## Melezitose

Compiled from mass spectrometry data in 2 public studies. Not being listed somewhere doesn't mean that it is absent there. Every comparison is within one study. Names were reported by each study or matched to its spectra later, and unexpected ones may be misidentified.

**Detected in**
• hindgut (Apis mellifera); 1 study

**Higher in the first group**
• bodies (thorax and abdomen) of adult male Drosophila melanogaster (w1118CS) | high sugar diet (7 days) vs control diet, both fasted | quantified only in sugar 7 d fasted (n=5)
• bodies (thorax and abdomen) of adult male Drosophila melanogaster (w1118CS) | high sugar diet (7 days) vs control diet, both refed with glucose | quantified only in sugar 7 d refed (n=5)